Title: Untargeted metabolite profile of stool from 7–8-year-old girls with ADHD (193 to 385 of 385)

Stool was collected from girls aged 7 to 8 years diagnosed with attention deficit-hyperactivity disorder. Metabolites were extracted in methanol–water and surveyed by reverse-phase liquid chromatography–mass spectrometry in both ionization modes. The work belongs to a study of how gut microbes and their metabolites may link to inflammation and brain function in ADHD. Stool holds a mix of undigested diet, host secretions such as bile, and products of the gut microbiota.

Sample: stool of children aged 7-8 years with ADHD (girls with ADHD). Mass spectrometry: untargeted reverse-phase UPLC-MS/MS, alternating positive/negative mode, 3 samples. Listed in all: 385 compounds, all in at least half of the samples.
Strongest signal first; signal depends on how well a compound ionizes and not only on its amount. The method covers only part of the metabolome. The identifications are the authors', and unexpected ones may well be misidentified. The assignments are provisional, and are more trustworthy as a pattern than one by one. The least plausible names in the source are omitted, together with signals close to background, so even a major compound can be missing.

Met-Val; Deoxyadenosine; 5-Acetamidovaleric acid; 5'-Methylthioadenosine; Phe-Ala; N-Acetylneuraminic acid; 5-Hydroxytryptophan; MG 18:2; Tyramine; Phe-Glu; Arg-Val.
2-Hydroxy-3-methylbutyric acid; Deoxyuridine; Gly-Tyr; Pyridoxal; Leu-Pro; CAR 2:0; gamma-Glu-Glu; Enterodiol; Oxalic acid; Ser-Phe; Tyr-Ala.
Lys-Val; Tyr-Phe; N-Acetylproline; Ile-Arg; 5-Hydroxylysine; 2-Hydroxybutyric acid; Phe-Tyr; Asn-Phe; Ornithine; Leu-Ile; Deoxyribose.
Lys-Ala; 1-Methyluric acid; Glycochenodeoxycholic acid; Tiglylglycine; Glycodeoxycholic acid; Biliverdin; Pro-Gln; Phenethylamine; Ala-Gln; Putrescine; 12-Ketochenodeoxycholic acid.
CAR 5:0; Lys-Phe; Asparagine; Glutarylcarnitine; Trp-Ala; Theobromine; Asn-Leu; p-Cresol glucuronide; N1,N12-Diacetylspermine; Lys-Gly; Trp-Thr.
MG 18:1; Asp-Leu; N-Acetylphenylalanine; 3-Methyl-2-oxobutanoic acid; Thr-Trp; Lys-Pro; N-Acetylmuramic acid; Ser-Ala; Stearic acid; Phe-Arg; His-Pro.
Thr-Lys; Val-Leu; Phe-Met; Asp-Trp; Ferulic acid; Indolelactic acid; Pyridoxine; Tyr-Glu; Dihydrothymine; Tyr-Thr; Tryptamine.
N-Acetylmethionine; 4-Hydroxyphenylacetic acid; Shikimic acid; Ser-Lys; Phe-Gln; Asp-Thr; Glu-Tyr; Glycocholic acid; Val-Phe; Orotic acid; 5-Methylcytidine.
Methionine sulfoxide; Ala-Asn; Palmitoleic acid; Phe-Asn; CAR 18:2; Val-His; 14-Methylhexadecanoic acid; 5-(3',4'-Dihydroxyphenyl)-gamma-valerolactone; Ser-Ser; Salicylic acid; Asn-Thr.
Xanthurenic acid; Pro-Leu; 3-Methylindole; N-Acetylalanine; Tyr-Ile; Sphinganine; Thr-Tyr; Ser-Tyr; Lys-Gln; Thr-Met; Ala-Trp.
3-Hydroxybenzoic acid; Tyr-Tyr; Acetylglycine; Asn-Tyr; Fumaric acid; Arg-Gly; CAR 14:0; Met-Tyr; 1-Methylhypoxanthine; Phe-Ile; Sorbitol.
Ser-Trp; 3-Hydroxyoctanoic acid; Gly-Met; Ser-His; Xanthosine; Taurolithocholic acid; Phenylpyruvic acid; Dihydroferulic acid; Protocatechuic acid; Glu-Glu; Bilirubin.
3-Hydroxydodecanoic acid; Quinolinic acid; Isobutyrylglycine; Met-Thr; EPA; Biotin; CAR 6:0; Erythronic acid; 3-Oxocholic acid; Rhamnose; Indole-3-carboxylic acid.
5-Aminopentanamide; Tyr-Lys; Arg-Thr; Asn-His; gamma-Glu-Ile; Glycoursodeoxycholic acid; Ser-Met; 3-Hydroxydecanoic acid; Trp-Met; Lauric acid; Gln-Val.
Serotonin; Glycolithocholic acid; Trp-Asp; Arg-Trp; Agmatine; Glycine; Trp-Val; LPC 16:1; PC 18:0_18:1; Dihydrocaffeic acid; Asn-Met.
Indoleacrylic acid; 2-Methylbutyrylcarnitine; Tyr-Leu; Homovanillic acid; Ser-Gly; Heptanoic acid; Asp-Tyr; Asp-Lys; 1,3-Dimethyluric acid; Pro-Asn; SM 18:1;O2/16:0.
Pro-Lys; Sucrose; AMP; Sinapic acid; Pyropheophorbide a; MG 18:0; Leu-Met; CAR 12:0; Deoxycytidine; Gly-Thr; Pro-Hyp.
Trp-Asn; Gln-Tyr; Catechin; 5-Methylthioribose; DG 16:0_16:0; Myristoleic acid.